Annotated small molecules in pooled human blood plasma by negative-mode LC-HRMS

Human plasma from a blood bank was pooled, and these aliquots were left unspiked. They served as the baseline in a study testing how well software finds low-level foreign chemicals, such as drugs, pesticides and diet-derived compounds, in blood. Proteins were removed by cold methanol precipitation, and the extracts were run by reverse-phase liquid chromatography with high-resolution mass spectrometry in negative ionisation mode. Compounds were annotated by suspect screening against a library of about 2,200 xenobiotics plus selected endogenous metabolites, with confirmation by MS/MS.

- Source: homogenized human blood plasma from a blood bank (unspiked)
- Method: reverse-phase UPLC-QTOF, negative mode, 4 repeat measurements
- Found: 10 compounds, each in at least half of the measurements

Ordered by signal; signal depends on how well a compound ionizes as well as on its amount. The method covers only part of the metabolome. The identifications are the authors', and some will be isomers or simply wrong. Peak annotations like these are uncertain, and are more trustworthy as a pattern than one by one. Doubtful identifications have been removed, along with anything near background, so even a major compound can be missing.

rank,metabolite
1,EPA
2,Tryptophan
3,Indoxyl sulfate
4,Docosahexaenoic acid
5,Acetaminophen
6,Paraxanthine
7,Ibuprofen
8,Acesulfame
9,Cortisol
10,Cortisone

The strongest signals are the omega-3 fatty acids EPA and docosahexaenoic acid, tryptophan, and indoxyl sulfate, a gut-microbial product of tryptophan that the kidney clears. Exposure markers also appear: acetaminophen, ibuprofen, the caffeine metabolite paraxanthine and the sweetener acesulfame. Because the plasma is a pool from blood donors, these drug and diet traces reflect the donors' mixed exposures and not any single person.